**Fecal metabolites of 12-day-old Ross 308 broiler chicks after delayed versus immediate placement**

Newly hatched Ross 308 broiler chicks of both sexes were either placed in the rearing facility straight from the incubator or held for 24 hours in transport boxes. The held chicks had no feed or water and were exposed to irregular movement and alternating warm and cool temperatures, mimicking poor early handling on commercial farms. Droppings were collected from individual birds at 12 days of age, 11 days after the delayed placement, and profiled by reverse-phase liquid chromatography with high-resolution mass spectrometry in negative ionization mode. Because birds void urine and feces together through the cloaca, the samples contain both.

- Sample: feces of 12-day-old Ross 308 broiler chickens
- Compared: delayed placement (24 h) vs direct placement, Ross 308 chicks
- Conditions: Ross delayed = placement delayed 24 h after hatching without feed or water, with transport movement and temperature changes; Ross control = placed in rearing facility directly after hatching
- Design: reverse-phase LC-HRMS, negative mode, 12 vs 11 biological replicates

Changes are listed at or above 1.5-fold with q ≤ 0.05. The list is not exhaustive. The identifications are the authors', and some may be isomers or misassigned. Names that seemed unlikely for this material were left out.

Of 82 compounds tested, 2 were higher and 1 lower in “Ross delayed” than in “Ross control”.

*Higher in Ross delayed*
name	fold change	q
Citrulline	3.2×	0.03
Lactic acid	2×	0.04

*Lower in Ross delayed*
molecule	fold change	q
Inosine	3×	0.03

Citrulline and lactic acid were higher in chicks whose placement was delayed, and inosine was lower. Because droppings mix urinary and intestinal material and reflect the gut microbiota, these differences cannot be assigned to host tissue metabolism alone.